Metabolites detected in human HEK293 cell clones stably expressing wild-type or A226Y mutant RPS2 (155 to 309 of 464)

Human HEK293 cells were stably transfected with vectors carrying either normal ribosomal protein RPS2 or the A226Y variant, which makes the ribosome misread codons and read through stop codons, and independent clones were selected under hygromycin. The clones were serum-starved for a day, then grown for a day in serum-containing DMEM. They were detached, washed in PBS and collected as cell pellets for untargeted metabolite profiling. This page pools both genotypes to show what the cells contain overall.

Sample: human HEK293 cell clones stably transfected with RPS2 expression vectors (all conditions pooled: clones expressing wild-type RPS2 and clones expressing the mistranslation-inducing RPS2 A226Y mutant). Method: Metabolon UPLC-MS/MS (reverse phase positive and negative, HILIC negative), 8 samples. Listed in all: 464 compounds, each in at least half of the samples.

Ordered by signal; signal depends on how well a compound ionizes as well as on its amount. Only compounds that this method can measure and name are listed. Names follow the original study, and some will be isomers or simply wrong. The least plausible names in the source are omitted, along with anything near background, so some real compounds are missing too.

N-Acetylthreonine; PE 16:0_18:2; Pyridoxamine; FA 20:2; N-Acetylneuraminic acid; PC 16:0_20:4; Isovalerylcarnitine; N5-Acetylornithine; SM 18:2;O2/16:0 or SM 18:1;O2/16:1 (tentative); PS 18:1_18:1; UDP-glucose; N-Monomethylarginine; FA 22:5; CDP-ethanolamine; Homoarginine; Ethylmalonic acid; LPE P-16:0 (tentative).
Nervonic acid (tentative); Methylmalonic acid; Spermidine; SM 18:1;O2/14:0 or SM 16:1;O2/16:0 (tentative); Ribonic acid; FA 20:3; 3-Hydroxybutyrylcarnitine; N-Formylmethionine; 3-Aminoisobutyric acid; 5-Methylcytidine; 3-Hydroxyisovaleric acid; Xanthine; Deoxycytidine; FA 22:2; gamma-Glu-Cys; Pyridoxine; LPC 18:1: detected in 7 of 8.
Mead acid; 1-Methyladenosine; Pyruvic acid; UDP-glucuronic acid; Coenzyme A; LPC 18:0; gamma-Glu-Thr (tentative); Methionine sulfoxide; CAR 16:0; NAD+; Aconitic acid; PE P-18:0/18:2 (tentative); Saccharopine; Ile-Gly; Behenic acid (tentative); Threonic acid; Pseudouridine.
PC 16:0_18:3 (tentative); 4-Acetamidobutanoic acid; dTMP; Erythritol; PG 18:1_18:1; EPA; LPG 18:1 (tentative); N-Acetylglutamine; UDP-galactose; PC 16:1_18:2 (tentative); SM 42:3;O2 (tentative); Pro-Gly; Sphinganine; S-Adenosylhomocysteine; PC 18:0_20:4; Carnosine; Ribose 1-phosphate.
Methyl phosphate; 2-Hydroxystearic acid; Imidazolelactic acid; gamma-Glu-Gly; FA 18:3; gamma-Glu-Val; Pro-Hyp; Oleoyl ethanolamide; Sphingosine; Homocysteine; 7-Methylguanine; PI 18:0_20:4; 17-Methylstearic acid; Glycerol: detected in 7 of 8; CAR 5:1; PE P-16:0/18:2 (tentative); Kynurenine.
HexCer 18:1;O2/18:0; Arabinonic acid or Xylonic acid; 2-Methylcitric acid; 4-Hydroxyglutamic acid; PI 18:0_18:1 (tentative); LPG 16:0 (tentative); LPG 18:0; Nonadecanoic acid; gamma-Glu-Ile (tentative); 5-Aminolevulinic acid; Dimethylglycine; gamma-Glu-Leu; 3-Hydroxyisobutyric acid; Pipecolic acid; PG 18:0_18:1; UDP; Methylsuccinic acid.
Benzoic acid; Palmitoylethanolamide; N-Acetylhistidine; Pterin; DG 16:1_18:1 (tentative); LPE P-18:1 (tentative); SM 18:1;O2/18:1 or SM 18:2;O2/18:0; Sedoheptulose 7-phosphate; PC P-16:0/20:4 (tentative); Gly-Leu; Succinyladenosine; N-Acetylglucosamine; 9-Hydroxystearic acid; Phe-Gly; SM 18:0;O2/16:0 (tentative); 2-Hydroxyisobutyric acid or 2-Hydroxybutyric acid; alpha-Tocopherol.
Glyceric acid; Urea; PC 18:2_18:2; Ribose; Gluconic acid: detected in 5 of 8; LPC P-16:0 (tentative); Glutaric acid; SM 41:2;O2 (tentative); Arabitol or Xylitol; Galactitol; N-Acetylmethionine sulfoxide; Glycerol 3-phosphate; N-Acetylputrescine; LPC 16:0 (tentative); N-Acetyltaurine; N-Acetylglucosaminylasparagine; Fructose 6-phosphate.
Imidazoleacetic acid; N-Acetylcadaverine; Cysteic acid; N2,N2-Dimethylguanosine; 3-Hydroxymyristic acid; Ribitol; N-Acetylasparagine; 3-Hydroxydodecanoic acid; 2-Hydroxy-3-methylbutyric acid; Cer 18:0;O2/16:0; CAR 18:0: detected in 7 of 8; FA 12:1; Fructose; LPS 18:0 (tentative); N-Acetylglucosamine 6-phosphate; CAR 14:0; Nicotinic acid.
Glucuronic acid; DG 16:0_18:2 (tentative): detected in 7 of 8.